# Docosanedioic acid

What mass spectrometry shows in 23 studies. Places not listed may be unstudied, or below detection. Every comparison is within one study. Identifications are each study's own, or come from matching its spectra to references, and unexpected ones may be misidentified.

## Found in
• blood plasma (Homo sapiens) — 10 studies
• blood serum (Homo sapiens) — 5 studies
• blood serum (Mus musculus) — 4 studies
• cecal contents (Mus musculus) — 2 studies
• seed (Amaranthus caudatus) — 1 study
• seed (Amaranthus cruentus) — 1 study
• seed (Amaranthus hypochondriacus) — 1 study
• blood plasma (Mus musculus) — 1 study
• fetal serum (Mus musculus) — 1 study
• feces (Mus musculus) — 1 study
• cecal content (Rattus norvegicus) — 1 study
• blood serum (Rattus norvegicus) — 1 study

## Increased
• acute GvHD onset vs no GvHD, both after allogeneic stem cell transplant, in EDTA blood plasma of adults: 1.9x (n=12)
• transplant recipients at acute GvHD onset vs healthy sibling donors, in EDTA blood plasma of adults: 1.7x (n=12)
• cultivar Hopi Red Dye vs Golden Giant, in mature grains of Amaranthus cruentus: 2x (n=3)

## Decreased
• acute GVHD onset vs no GVHD (day 90), allogeneic stem cell transplant recipients, in human EDTA blood plasma from adults in HLA-identical sibling stem cell transplant pairs: 1.5x (n=26)
• transplant recipients at acute GVHD onset vs healthy sibling donors, in human EDTA blood plasma from adults in HLA-identical sibling stem cell transplant pairs: 1.8x (n=26)